**3-Amino-2-piperidone**

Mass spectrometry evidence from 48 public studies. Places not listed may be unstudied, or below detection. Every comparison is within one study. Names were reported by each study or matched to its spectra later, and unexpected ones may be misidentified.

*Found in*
• blood plasma (Homo sapiens) | 9 studies
• blood serum (Homo sapiens) | 5 studies
• blood serum (Mus musculus) | 5 studies
• feces (Homo sapiens) | 4 studies
• urine (Homo sapiens) | 2 studies
• breast milk (Homo sapiens) | 2 studies
• liver (Mus musculus) | 2 studies
• brain (Mus musculus) | 2 studies
• leaf (Amaranthus caudatus) | 1 study
• seed (Amaranthus caudatus) | 1 study
• leaf (Amaranthus cruentus) | 1 study
• seed (Amaranthus cruentus) | 1 study
• leaf (Amaranthus hypochondriacus) | 1 study
• seed (Amaranthus hypochondriacus) | 1 study
• colostrum (Homo sapiens) | 1 study
• Ramos cells (Homo sapiens) | 1 study
• skin (Homo sapiens) | 1 study
• patient-derived xenograft tumor (Homo sapiens with Mus musculus) | 1 study
• breast tumor (Homo sapiens) | 1 study
• meconium (Homo sapiens) | 1 study
• glioblastoma xenograft (Homo sapiens with Mus musculus) | 1 study
• pancreas (Homo sapiens) | 1 study
• Panc 10.05 cells (Homo sapiens) | 1 study
• ISE6 cells (Ixodes scapularis) | 1 study
• ISE6 cells (Ixodes scapularis with Anaplasma phagocytophilum) | 1 study
• ISE6 cells (Ixodes scapularis with Borrelia burgdorferi) | 1 study
• ISE6 cells (Ixodes scapularis with Rickettsia buchneri) | 1 study
• MSIE cells (Mus musculus) | 1 study
• cecal contents (Mus musculus) | 1 study
• gastrocnemius muscle (Mus musculus) | 1 study
• blood plasma (Mus musculus) | 1 study
• epididymal white adipose tissue (Mus musculus) | 1 study
• skeletal muscle (Mus musculus) | 1 study
• visceral white adipose tissue (Mus musculus) | 1 study
• prostate (Mus musculus) | 1 study
• placenta (Mus musculus) | 1 study
• fetal serum (Mus musculus) | 1 study
• quadriceps muscle (Mus musculus) | 1 study
• striatum (Mus musculus) | 1 study
• feces (Mus musculus) | 1 study
• grain (Oryza sativa) | 1 study
• hepatopancreas (Penaeus vannamei) | 1 study
• cecal content (Rattus norvegicus) | 1 study
• blood serum (Rattus norvegicus) | 1 study
• ovary (Solanum lycopersicum) | 1 study
• tuber (Solanum tuberosum) | 1 study
• blood serum (Sus scrofa) | 1 study
• heart (Sus scrofa) | 1 study
• leaf (Vitis vinifera) | 1 study
• supragingival dental plaque (microbial community with Homo sapiens) | 1 study

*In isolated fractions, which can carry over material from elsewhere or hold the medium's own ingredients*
• cultured cells, culture medium (Enterococcus faecalis) | 1 study
• cultured cells, culture medium (Morganella morganii) | 1 study
• MSIE cells, culture medium (Mus musculus) | 1 study
• cultured cells, culture medium (Proteus mirabilis) | 1 study
• cultured cells, culture medium (Providencia stuartii) | 1 study
• cultured cells, culture medium (Staphylococcus aureus) | 1 study

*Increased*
• high-fat diet vs standard diet, NQO1 transgenic [blood serum of adult male C57BL/6J mice]: 2.5x (n=5)
• pollinated vs unpollinated, 2 days after anthesis, wild type [ovaries of Solanum lycopersicum cv. Micro-Tom plants]: 7.6x (n=6)
• pollinated vs unpollinated, 4 days after anthesis, wild type [ovaries of Solanum lycopersicum cv. Micro-Tom plants]: 3.1x (n=6)
• procera mutant vs wild type, unpollinated, 2 days after anthesis [ovaries of Solanum lycopersicum cv. Micro-Tom plants]: 4.2x (n=6)
• procera mutant vs wild type, unpollinated, 4 days after anthesis [ovaries of Solanum lycopersicum cv. Micro-Tom plants]: 2.4x (n=6)
• cultivar Emerald Tassels vs Coral Fountain [mature grains of Amaranthus caudatus]: 2.5x (n=3)

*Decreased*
• antibiotic treatment vs untreated [feces of female C57BL/6J mice]: 1.6x (n=8)
• cultivar Hopi Red Dye vs Golden Giant [leaves of 2-month-old greenhouse-grown Amaranthus cruentus plants]: 1.7x (n=3)
• acute wound edge day 1 vs unwounded skin [skin biopsies from the lower leg of older human adults]: 3.2x (n=13)
• acute wound edge day 7 vs unwounded skin [skin biopsies from the lower leg of older human adults]: 3.5x (n=13)
• chronic venous ulcer edge vs unwounded skin [skin biopsies from the lower leg of older human adults]: 58x (n=9)
• late-maturing CE3027 vs early-maturing CE3130, both not grafted [tubers of greenhouse-grown diploid potato lines]: 2.2x (n=5)
• CE3027 scion vs CE3130 scion, both on CE3130 rootstock [tubers of greenhouse-grown diploid potato lines]: 5.1x (n=5)